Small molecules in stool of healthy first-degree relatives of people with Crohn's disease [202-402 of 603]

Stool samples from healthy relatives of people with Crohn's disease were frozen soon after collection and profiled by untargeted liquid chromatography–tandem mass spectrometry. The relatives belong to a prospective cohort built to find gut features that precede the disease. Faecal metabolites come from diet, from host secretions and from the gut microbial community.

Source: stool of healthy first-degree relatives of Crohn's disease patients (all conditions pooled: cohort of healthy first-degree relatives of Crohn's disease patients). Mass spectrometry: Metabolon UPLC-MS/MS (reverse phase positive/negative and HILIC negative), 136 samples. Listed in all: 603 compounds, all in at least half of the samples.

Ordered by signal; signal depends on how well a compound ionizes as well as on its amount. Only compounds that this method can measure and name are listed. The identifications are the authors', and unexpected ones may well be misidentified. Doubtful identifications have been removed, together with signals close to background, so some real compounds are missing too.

| Rank | Compound |
| --- | --- |
| 202 | Cer 18:2;O2/16:0 (tentative) |
| 203 | Protoporphyrin IX |
| 204 | SM 18:0;O2/16:0 (tentative) |
| 205 | 2-Keto-3-deoxygluconic acid |
| 206 | LacCer 18:1;O2/16:0 |
| 207 | Uridine |
| 208 | Cer 18:1;O2/16:0;OH |
| 209 | 1-Methyladenine |
| 210 | 2-Hydroxy-3-methylbutyric acid |
| 211 | N-Acetylalanine |
| 212 | FA 22:1 |
| 213 | Caproic acid |
| 214 | Riboflavin |
| 215 | Betaine |
| 216 | Spermidine |
| 217 | N6-Carboxymethyllysine |
| 218 | Ketoleucine |
| 219 | Thymidine |
| 220 | N6-Methyllysine |
| 221 | Piperidine |
| 222 | Cer 18:1;O2/15:0 (tentative) |
| 223 | MG 16:0 |
| 224 | 3-Dehydrosphinganine |
| 225 | PC 16:0_18:2 |
| 226 | Suberic acid |
| 227 | Homocitrulline |
| 228 | Pheophorbide A |
| 229 | Anserine |
| 230 | 2-Hydroxy-4-(methylthio)butanoic acid |
| 231 | Cysteine |
| 232 | Nonadecanoic acid |
| 233 | Putrescine |
| 234 | Lys-Leu |
| 235 | N-Acetylaspartic acid |
| 236 | DG 16:0_18:1 (tentative) |
| 237 | Arabinose |
| 238 | Cadaverine |
| 239 | 2-Hydroxyglutaric acid |
| 240 | 3-Hydroxyadipic acid (tentative) |
| 241 | N-Acetylmethionine sulfoxide |
| 242 | Lactic acid |
| 243 | 7-Ketocholesterol |
| 244 | CAR 22:1 (tentative) |
| 245 | 3-Methyl-2-oxovaleric acid |
| 246 | Ribonic acid |
| 247 | FA 16:2 |
| 248 | 2-Hydroxybehenic acid |
| 249 | CAR 16:0 |
| 250 | 1-Methylxanthine |
| 251 | Histamine |
| 252 | Pantoic acid |
| 253 | LPE P-18:0 (tentative) |
| 254 | Tyramine |
| 255 | Deoxycytidine |
| 256 | Desaminotyrosine |
| 257 | Gentisic acid |
| 258 | N-Acetylmuramic acid |
| 259 | N1,N12-Diacetylspermine |
| 260 | Glucuronic acid |
| 261 | 2-Hydroxyeicosanoic acid (tentative) |
| 262 | Pseudouridine |
| 263 | Fructose |
| 264 | N-Methylhydroxyproline |
| 265 | LPC 18:0 |
| 266 | Biliverdin |
| 267 | Inosine |
| 268 | Dimethylglycine |
| 269 | Citraconic acid or Glutaconic acid |
| 270 | Cholic acid |
| 271 | 4-Amino-5-hydroxymethyl-2-methylpyrimidine |
| 272 | N-Methylphenylalanine |
| 273 | Tyramine O-sulfate |
| 274 | 3-Hydroxymargaric acid |
| 275 | N-Acetylasparagine |
| 276 | 9,10-DiHOME |
| 277 | Maltose |
| 278 | Sitostanol |
| 279 | Saccharopine |
| 280 | Succinylcarnitine |
| 281 | gamma-Glu-Lys |
| 282 | Sucralose |
| 283 | Indole-3-carboxaldehyde |
| 284 | Deoxyuridine |
| 285 | Creatinine |
| 286 | Xylose |
| 287 | PC 18:1_18:2 (tentative) |
| 288 | N-Acetylserine |
| 289 | Phenyllactic acid |
| 290 | Argininic acid (tentative) |
| 291 | Cer 35:1;O2 (tentative) |
| 292 | Pyroglutamine (tentative) |
| 293 | Leu-Ala |
| 294 | N-Formylanthranilic acid |
| 295 | N2-Acetyllysine |
| 296 | Ala-Leu |
| 297 | 1-Methylhypoxanthine |
| 298 | 2-Hydroxybutyric acid or 2-Hydroxyisobutyric acid |
| 299 | HexCer 18:1;O2/18:0 |
| 300 | Deoxyguanosine |
| 301 | Pimelic acid |
| 302 | Ile-Gly |
| 303 | N6-Methyladenosine |
| 304 | SPB 16:1;O2 (tentative) |
| 305 | 5-Acetylamino-6-amino-3-methyluracil |
| 306 | 4-Methyl-5-thiazoleethanol |
| 307 | Cytosine |
| 308 | gamma-Glu-Ala |
| 309 | LPE P-16:0 (tentative) |
| 310 | CAR 22:0 (tentative) |
| 311 | 1,7-Dimethyluric acid |
| 312 | 3,4-Dihydroxybutyric acid |
| 313 | Nicotianamine |
| 314 | Citric acid |
| 315 | LPE 18:0 |
| 316 | 2-Aminophenol |
| 317 | p-Cresol sulfate |
| 318 | 12,13-DiHOME |
| 319 | Nicotinamide |
| 320 | LPC 18:1 |
| 321 | DGDG 16:0_18:2 (tentative) |
| 322 | 3-Amino-2-piperidone |
| 323 | Glycerol 3-phosphate |
| 324 | N-Methylleucine |
| 325 | 2-Hydroxyisocaproic acid |
| 326 | Theobromine |
| 327 | Androstenediol disulfate |
| 328 | 4-Acetamidobutanoic acid |
| 329 | Oxalic acid |
| 330 | MGDG 18:2_18:2 (tentative) |
| 331 | 3-Hydroxyphenylacetic acid |
| 332 | Diaminopimelic acid |
| 333 | Indole-3-propionic acid |
| 334 | 7-Methylguanine |
| 335 | Phosphocholine |
| 336 | 5-Hydroxyhexanoic acid |
| 337 | 5-Hydroxymethylfurfural |
| 338 | 4-Hydroxyphenyllactic acid |
| 339 | MGDG 16:0_18:2 (tentative) |
| 340 | Pyruvic acid |
| 341 | 2,6-Dihydroxybenzoic acid |
| 342 | LacCer 18:1;O2/24:1 (tentative) |
| 343 | Caprylic acid |
| 344 | 4-Ureidobutyric acid |
| 345 | 5-Hydroxylysine |
| 346 | Imidazolelactic acid |
| 347 | Salicylic acid |
| 348 | gamma-Glu-Met |
| 349 | 2-Hydroxy-3-methylpentanoic acid |
| 350 | PC 18:2_18:2 |
| 351 | 2-Hydroxymyristic acid |
| 352 | Trimethylamine N-oxide |
| 353 | 3-Methyl-2-oxobutanoic acid |
| 354 | DG 34:3 (tentative) |
| 355 | 3-Aminoisobutyric acid |
| 356 | 3,7-Dimethyluric acid |
| 357 | Levulinic acid |
| 358 | Sebacic acid |
| 359 | 3-Hydroxyisovaleric acid |
| 360 | Ursocholic acid |
| 361 | PC 18:0_18:1 |
| 362 | 4-Hydroxycyclohexylcarboxylic acid |
| 363 | LPE 18:1 |
| 364 | Val-Gln |
| 365 | Cystine |
| 366 | Maleic acid |
| 367 | Phe-Ala |
| 368 | Indole-3-acetic acid |
| 369 | Dehydroepiandrosterone sulfate |
| 370 | Mevalonic acid |
| 371 | 3-Hydroxybutyric acid |
| 372 | 2-Oxoarginine (tentative) |
| 373 | Pterin |
| 374 | 3-Methylglutaconic acid |
| 375 | Phe-Gly |
| 376 | Linolenoyl ethanolamide |
| 377 | N-Acetyl-1-methylhistidine (tentative) |
| 378 | Thr-Phe |
| 379 | Dopamine |
| 380 | Deoxyadenosine |
| 381 | 3-Ureidopropionic acid |
| 382 | Guanosine |
| 383 | gamma-Glu-Glu |
| 384 | Picolinic acid |
| 385 | CAR 17:0 (tentative) |
| 386 | Succinimide |
| 387 | Dihydrouridine |
| 388 | Phytanic acid |
| 389 | N-Acetylmethionine |
| 390 | N-Acetylglucosaminylasparagine |
| 391 | Kynurenic acid |
| 392 | CAR 24:0 (tentative) |
| 393 | 4-Hydroxyphenylacetic acid |
| 394 | Phenethylamine |
| 395 | 2,8-Quinolinediol |
| 396 | 5-Hydroxypicolinic acid |
| 397 | Mannitol or Sorbitol |
| 398 | 4-Hydroxybenzaldehyde |
| 399 | 2,3-Dihydroxybutyric acid |
| 400 | Leu-Gln (tentative) |
| 401 | Serotonin |
| 402 | DGDG 18:2_18:2 (tentative) |